**Fecal short-chain fatty acids in DSS-colitis mice with or without a probiotic given from the start**

Acute colitis was induced in C57BL/6J mice with 2% dextran sulfate sodium (DSS) in drinking water for five days, followed by five days of plain water. One group was gavaged daily from the start with Pro4-50, a D-lactate-free probiotic mix of Lacticaseibacillus rhamnosus GG and three Bifidobacterium strains, and the other group received no probiotic. Short- and branched-chain fatty acids in day-10 feces were measured by targeted GC-MS with isotope-labelled standards.

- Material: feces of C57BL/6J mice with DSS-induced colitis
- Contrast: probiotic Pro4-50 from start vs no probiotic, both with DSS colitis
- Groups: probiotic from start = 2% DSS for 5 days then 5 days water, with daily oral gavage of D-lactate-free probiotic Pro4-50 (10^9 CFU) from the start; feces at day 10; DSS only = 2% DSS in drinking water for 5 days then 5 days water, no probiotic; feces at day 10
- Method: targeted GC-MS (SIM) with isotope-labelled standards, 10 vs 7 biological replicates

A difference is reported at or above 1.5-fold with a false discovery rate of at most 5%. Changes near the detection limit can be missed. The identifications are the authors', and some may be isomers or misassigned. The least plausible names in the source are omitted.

Of 6 compounds compared, 3 were higher and none lower in “probiotic from start” than in “DSS only”.

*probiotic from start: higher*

| molecule | factor | same direction in |
| --- | --- | --- |
| 2-Methylbutyric acid | 5.5× | 10/10 |
| Isovaleric acid | 3.4× | 8/10 |
| Butyric acid | 2.6× | 9/10 |

Butyrate and the two branched-chain acids, 2-methylbutyrate and isovalerate, are higher in feces of probiotic-treated mice. The branched-chain acids come mainly from bacterial fermentation of amino acids, so the shift points to altered activity of the wider gut community, not only to the four strains given. Gut microbiota in mice are strongly shaped by cage and litter, and isovaleric and 2-methylbutyric acid co-elute and were resolved only by fragment ions.